== cis-Citral ==

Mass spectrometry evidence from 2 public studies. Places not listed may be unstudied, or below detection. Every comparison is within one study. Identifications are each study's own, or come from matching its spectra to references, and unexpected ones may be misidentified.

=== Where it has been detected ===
  fruit peel (Citrus): 1 study

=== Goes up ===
  berry juice of Vitis vinifera table grapes (free and glycoside-bound terpenes combined); EL36 vs EL35 berries, cultivar Xiangfei: 2.2x (n=3)
  berry juice of Vitis vinifera table grapes (free and glycoside-bound terpenes combined); EL38 (ripe) vs EL35 berries, cultivar Xiangfei: 2.8x (n=3)
  berry juice of Vitis vinifera table grapes (free and glycoside-bound terpenes combined); EL36 vs EL35 berries, cultivar Zaomeiguixiang: 3.6x (n=3)
  berry juice of Vitis vinifera table grapes (free and glycoside-bound terpenes combined); EL38 (ripe) vs EL35 berries, cultivar Zaomeiguixiang: 4.7x (n=3); this study has 2 more such comparisons